# Metabolites in serum of wild-type mice fed standard chow (1 to 227 of 681)

Serum was collected from adult male wild-type C57BL/6J mice on standard rodent chow, after a 24-hour fast and 3-hour refeed. It was profiled by untargeted LC-MS/MS covering amino acids, sugars, fatty acids, complex lipids and many diet- and microbe-derived compounds. The animals were littermate controls for an NQO1-overexpressing line.

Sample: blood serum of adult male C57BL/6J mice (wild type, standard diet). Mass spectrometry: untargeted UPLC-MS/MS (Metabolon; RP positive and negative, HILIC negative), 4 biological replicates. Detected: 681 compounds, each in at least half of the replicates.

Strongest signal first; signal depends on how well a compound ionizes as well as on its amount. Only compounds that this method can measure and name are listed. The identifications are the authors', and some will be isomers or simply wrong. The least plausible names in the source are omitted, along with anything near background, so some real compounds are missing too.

{"Rank": 1, "Metabolite": "Lactic acid"}
{"Rank": 2, "Metabolite": "Creatine"}
{"Rank": 3, "Metabolite": "Proline"}
{"Rank": 4, "Metabolite": "Oleic acid or Vaccenic acid"}
{"Rank": 5, "Metabolite": "Palmitic acid"}
{"Rank": 6, "Metabolite": "Linoleic acid"}
{"Rank": 7, "Metabolite": "Glucose"}
{"Rank": 8, "Metabolite": "Glutamine"}
{"Rank": 9, "Metabolite": "Threonic acid"}
{"Rank": 10, "Metabolite": "Alanine"}
{"Rank": 11, "Metabolite": "Valine"}
{"Rank": 12, "Metabolite": "Arginine"}
{"Rank": 13, "Metabolite": "Stearic acid"}
{"Rank": 14, "Metabolite": "Leucine"}
{"Rank": 15, "Metabolite": "PC 16:0_18:2"}
{"Rank": 16, "Metabolite": "Methionine"}
{"Rank": 17, "Metabolite": "Threonine"}
{"Rank": 18, "Metabolite": "Lysine"}
{"Rank": 19, "Metabolite": "CAR 2:0"}
{"Rank": 20, "Metabolite": "Choline"}
{"Rank": 21, "Metabolite": "Betaine"}
{"Rank": 22, "Metabolite": "Phenylalanine"}
{"Rank": 23, "Metabolite": "LPC 16:0"}
{"Rank": 24, "Metabolite": "Isoleucine"}
{"Rank": 25, "Metabolite": "Palmitoleic acid"}
{"Rank": 26, "Metabolite": "Carnitine"}
{"Rank": 27, "Metabolite": "Glutamic acid"}
{"Rank": 28, "Metabolite": "Taurine"}
{"Rank": 29, "Metabolite": "Sulfate"}
{"Rank": 30, "Metabolite": "PC 18:0_18:2"}
{"Rank": 31, "Metabolite": "PC 16:0_20:4"}
{"Rank": 32, "Metabolite": "N-Acetylaspartic acid"}
{"Rank": 33, "Metabolite": "LPC 18:2"}
{"Rank": 34, "Metabolite": "Serine"}
{"Rank": 35, "Metabolite": "PC 18:0_20:4"}
{"Rank": 36, "Metabolite": "MG 18:2"}
{"Rank": 37, "Metabolite": "PC 16:0_22:6"}
{"Rank": 38, "Metabolite": "Urea"}
{"Rank": 39, "Metabolite": "PC 16:0_18:1"}
{"Rank": 40, "Metabolite": "Tryptophan"}
{"Rank": 41, "Metabolite": "Glycerophosphocholine"}
{"Rank": 42, "Metabolite": "Asparagine"}
{"Rank": 43, "Metabolite": "LPC 18:0"}
{"Rank": 44, "Metabolite": "Fructoselysine"}
{"Rank": 45, "Metabolite": "Succinic acid"}
{"Rank": 46, "Metabolite": "Citrulline"}
{"Rank": 47, "Metabolite": "Phosphate"}
{"Rank": 48, "Metabolite": "Tyrosine"}
{"Rank": 49, "Metabolite": "FA 18:3"}
{"Rank": 50, "Metabolite": "Cholesterol"}
{"Rank": 51, "Metabolite": "Erythronic acid"}
{"Rank": 52, "Metabolite": "Arachidonic acid"}
{"Rank": 53, "Metabolite": "Myristic acid"}
{"Rank": 54, "Metabolite": "Creatinine"}
{"Rank": 55, "Metabolite": "MG 16:0"}
{"Rank": 56, "Metabolite": "LPC 18:1"}
{"Rank": 57, "Metabolite": "AMP"}
{"Rank": 58, "Metabolite": "Glyceric acid"}
{"Rank": 59, "Metabolite": "Aspartic acid"}
{"Rank": 60, "Metabolite": "Pyruvic acid"}
{"Rank": 61, "Metabolite": "LPC 20:4"}
{"Rank": 62, "Metabolite": "Ornithine"}
{"Rank": 63, "Metabolite": "Malic acid"}
{"Rank": 64, "Metabolite": "Citric acid"}
{"Rank": 65, "Metabolite": "PC 18:0_22:6"}
{"Rank": 66, "Metabolite": "PC 16:0_20:3"}
{"Rank": 67, "Metabolite": "SM 18:1;O2/24:1 or SM 18:2;O2/24:0"}
{"Rank": 68, "Metabolite": "Pantothenic acid"}
{"Rank": 69, "Metabolite": "2-Hydroxybutyric acid or 2-Hydroxyisobutyric acid"}
{"Rank": 70, "Metabolite": "PC 18:2_18:2"}
{"Rank": 71, "Metabolite": "2-Oxoglutaric acid"}
{"Rank": 72, "Metabolite": "Hydroxyproline"}
{"Rank": 73, "Metabolite": "PC 18:0_18:1"}
{"Rank": 74, "Metabolite": "Heme"}
{"Rank": 75, "Metabolite": "2,3-Dihydroxybutyric acid"}
{"Rank": 76, "Metabolite": "Glycine"}
{"Rank": 77, "Metabolite": "PC 18:1_18:2"}
{"Rank": 78, "Metabolite": "PC 16:1_18:2"}
{"Rank": 79, "Metabolite": "Histidine"}
{"Rank": 80, "Metabolite": "Gulonic acid"}
{"Rank": 81, "Metabolite": "5-Aminovaleric acid betaine"}
{"Rank": 82, "Metabolite": "SM 18:1;O2/22:0"}
{"Rank": 83, "Metabolite": "myo-Inositol"}
{"Rank": 84, "Metabolite": "SM 34:1;O2"}
{"Rank": 85, "Metabolite": "Anserine"}
{"Rank": 86, "Metabolite": "1-Methylhistidine"}
{"Rank": 87, "Metabolite": "MG 18:1"}
{"Rank": 88, "Metabolite": "Docosahexaenoic acid"}
{"Rank": 89, "Metabolite": "Phenol sulfate"}
{"Rank": 90, "Metabolite": "Linoleamide"}
{"Rank": 91, "Metabolite": "N6,N6,N6-Trimethyllysine"}
{"Rank": 92, "Metabolite": "N,N,N-Trimethyl-alanylproline betaine"}
{"Rank": 93, "Metabolite": "Eicosenamide"}
{"Rank": 94, "Metabolite": "CAR 4:0"}
{"Rank": 95, "Metabolite": "Pipecolic acid"}
{"Rank": 96, "Metabolite": "PI 18:0_20:4"}
{"Rank": 97, "Metabolite": "PC 18:2_20:4"}
{"Rank": 98, "Metabolite": "Allantoin"}
{"Rank": 99, "Metabolite": "Cysteine-glutathione disulfide"}
{"Rank": 100, "Metabolite": "Carnosine"}
{"Rank": 101, "Metabolite": "Dimethylglycine"}
{"Rank": 102, "Metabolite": "FA 20:1"}
{"Rank": 103, "Metabolite": "Deoxycarnitine"}
{"Rank": 104, "Metabolite": "PC 18:1_22:6"}
{"Rank": 105, "Metabolite": "Xanthine"}
{"Rank": 106, "Metabolite": "PC 16:0_16:0"}
{"Rank": 107, "Metabolite": "2-Hydroxy-3-methylbutyric acid"}
{"Rank": 108, "Metabolite": "3-Hydroxyisobutyric acid"}
{"Rank": 109, "Metabolite": "Fructose"}
{"Rank": 110, "Metabolite": "1,5-Anhydroglucitol"}
{"Rank": 111, "Metabolite": "Ascorbic acid 3-sulfate"}
{"Rank": 112, "Metabolite": "Fumaric acid"}
{"Rank": 113, "Metabolite": "Nicotinamide"}
{"Rank": 114, "Metabolite": "Orotic acid"}
{"Rank": 115, "Metabolite": "CAR 3:0"}
{"Rank": 116, "Metabolite": "3-Hydroxy-3-methylglutaric acid"}
{"Rank": 117, "Metabolite": "Phosphocholine"}
{"Rank": 118, "Metabolite": "MG 20:4"}
{"Rank": 119, "Metabolite": "Indoxyl sulfate"}
{"Rank": 120, "Metabolite": "PC 18:1_18:1"}
{"Rank": 121, "Metabolite": "PC 16:0_16:1"}
{"Rank": 122, "Metabolite": "SM 18:1;O2/22:1 or SM 18:2;O2/22:0 or SM 16:1;O2/24:1"}
{"Rank": 123, "Metabolite": "Urocanic acid"}
{"Rank": 124, "Metabolite": "Pentadecanoic acid"}
{"Rank": 125, "Metabolite": "alpha-Tocopherol"}
{"Rank": 126, "Metabolite": "Ketoleucine"}
{"Rank": 127, "Metabolite": "SM 42:3;O2"}
{"Rank": 128, "Metabolite": "Methionine sulfoxide"}
{"Rank": 129, "Metabolite": "Uric acid"}
{"Rank": 130, "Metabolite": "3-Methyl-2-oxovaleric acid"}
{"Rank": 131, "Metabolite": "FA 14:1"}
{"Rank": 132, "Metabolite": "Malonic acid"}
{"Rank": 133, "Metabolite": "Serotonin"}
{"Rank": 134, "Metabolite": "Oxalic acid"}
{"Rank": 135, "Metabolite": "3-Hydroxybutyric acid"}
{"Rank": 136, "Metabolite": "IMP"}
{"Rank": 137, "Metabolite": "gamma-Glu-Gln"}
{"Rank": 138, "Metabolite": "p-Cresol sulfate"}
{"Rank": 139, "Metabolite": "Pyroglutamic acid"}
{"Rank": 140, "Metabolite": "Inosine"}
{"Rank": 141, "Metabolite": "Tartaric acid"}
{"Rank": 142, "Metabolite": "FA 20:3"}
{"Rank": 143, "Metabolite": "Arabonic acid or Xylonic acid"}
{"Rank": 144, "Metabolite": "12-HETE"}
{"Rank": 145, "Metabolite": "PE 18:0_20:4"}
{"Rank": 146, "Metabolite": "CAR 18:1"}
{"Rank": 147, "Metabolite": "Palmitamide"}
{"Rank": 148, "Metabolite": "PC 16:0_18:3"}
{"Rank": 149, "Metabolite": "LPC 16:1"}
{"Rank": 150, "Metabolite": "Glycerol"}
{"Rank": 151, "Metabolite": "Lauric acid"}
{"Rank": 152, "Metabolite": "N1-Methyl-4-pyridone-3-carboxamide"}
{"Rank": 153, "Metabolite": "Glycerol 3-phosphate"}
{"Rank": 154, "Metabolite": "Uridine"}
{"Rank": 155, "Metabolite": "Ribulonic acid or Xylulonic acid or Lyxonic acid"}
{"Rank": 156, "Metabolite": "Arachidic acid"}
{"Rank": 157, "Metabolite": "SM 18:2;O2/16:0 or SM 18:1;O2/16:1"}
{"Rank": 158, "Metabolite": "Heptadecanoic acid"}
{"Rank": 159, "Metabolite": "PC 16:0_18:0"}
{"Rank": 160, "Metabolite": "PE 16:0_22:6"}
{"Rank": 161, "Metabolite": "DG 18:1_18:2"}
{"Rank": 162, "Metabolite": "Ethylmalonic acid"}
{"Rank": 163, "Metabolite": "Trimethylamine N-oxide"}
{"Rank": 164, "Metabolite": "GMP"}
{"Rank": 165, "Metabolite": "MG 16:1"}
{"Rank": 166, "Metabolite": "beta-Alanine"}
{"Rank": 167, "Metabolite": "Stachydrine"}
{"Rank": 168, "Metabolite": "FA 16:2"}
{"Rank": 169, "Metabolite": "FA 22:5"}
{"Rank": 170, "Metabolite": "SM 18:1;O2/24:0"}
{"Rank": 171, "Metabolite": "N-Acetylserine"}
{"Rank": 172, "Metabolite": "PE 18:0_18:2"}
{"Rank": 173, "Metabolite": "5'-Methylthioadenosine"}
{"Rank": 174, "Metabolite": "FA 17:1"}
{"Rank": 175, "Metabolite": "Glutathione disulfide"}
{"Rank": 176, "Metabolite": "CAR 16:0"}
{"Rank": 177, "Metabolite": "3-Ureidopropionic acid"}
{"Rank": 178, "Metabolite": "Methylmalonic acid"}
{"Rank": 179, "Metabolite": "PC 18:2_18:3"}
{"Rank": 180, "Metabolite": "N-Acetylglutamic acid"}
{"Rank": 181, "Metabolite": "Cytidine"}
{"Rank": 182, "Metabolite": "N-Acetylalanine"}
{"Rank": 183, "Metabolite": "N6-Methyllysine"}
{"Rank": 184, "Metabolite": "N-Acetylaspartylglutamic acid"}
{"Rank": 185, "Metabolite": "EPA"}
{"Rank": 186, "Metabolite": "Phenylacetylglycine"}
{"Rank": 187, "Metabolite": "CAR 18:2"}
{"Rank": 188, "Metabolite": "Acetylglycine"}
{"Rank": 189, "Metabolite": "Ribonic acid"}
{"Rank": 190, "Metabolite": "gamma-Glu-Thr"}
{"Rank": 191, "Metabolite": "N,N-Dimethylalanine"}
{"Rank": 192, "Metabolite": "N-Acetyltaurine"}
{"Rank": 193, "Metabolite": "Nonanoic acid"}
{"Rank": 194, "Metabolite": "Mannitol or Sorbitol"}
{"Rank": 195, "Metabolite": "Histamine"}
{"Rank": 196, "Metabolite": "LPE 20:4"}
{"Rank": 197, "Metabolite": "LPE 18:0"}
{"Rank": 198, "Metabolite": "3-Methyl-2-oxobutanoic acid"}
{"Rank": 199, "Metabolite": "3-Hydroxyadipic acid"}
{"Rank": 200, "Metabolite": "Mannonic acid"}
{"Rank": 201, "Metabolite": "1-Methylhistamine"}
{"Rank": 202, "Metabolite": "LPE 18:2"}
{"Rank": 203, "Metabolite": "Aconitic acid"}
{"Rank": 204, "Metabolite": "4-Vinylphenol sulfate"}
{"Rank": 205, "Metabolite": "SM 38:1;O2"}
{"Rank": 206, "Metabolite": "SM 33:1;O2"}
{"Rank": 207, "Metabolite": "Tricarballylic acid"}
{"Rank": 208, "Metabolite": "PE 16:0_20:4"}
{"Rank": 209, "Metabolite": "Indolelactic acid"}
{"Rank": 210, "Metabolite": "LPE 16:0"}
{"Rank": 211, "Metabolite": "Guanidoacetic acid"}
{"Rank": 212, "Metabolite": "DG 18:2_20:4"}
{"Rank": 213, "Metabolite": "N-Acetylarginine"}
{"Rank": 214, "Metabolite": "2-Oxoadipic acid"}
{"Rank": 215, "Metabolite": "N-Acetylglutamine"}
{"Rank": 216, "Metabolite": "SM 18:1;O2/23:0"}
{"Rank": 217, "Metabolite": "Galactonic acid"}
{"Rank": 218, "Metabolite": "Glycerophosphoethanolamine"}
{"Rank": 219, "Metabolite": "SM 41:2;O2"}
{"Rank": 220, "Metabolite": "N-Acetylhistidine"}
{"Rank": 221, "Metabolite": "Hypoxanthine"}
{"Rank": 222, "Metabolite": "PE P-18:0/20:4"}
{"Rank": 223, "Metabolite": "Mannose"}
{"Rank": 224, "Metabolite": "Glucuronic acid"}
{"Rank": 225, "Metabolite": "Pyridoxal"}
{"Rank": 226, "Metabolite": "FA 22:4"}
{"Rank": 227, "Metabolite": "Cer 18:1;O2/16:0"}

Lactate, free fatty acids, glucose, amino acids and the major phosphatidylcholines and lysophosphatidylcholines rank near the top, as expected for circulating metabolites. Heme appears fairly high and may indicate some hemolysis.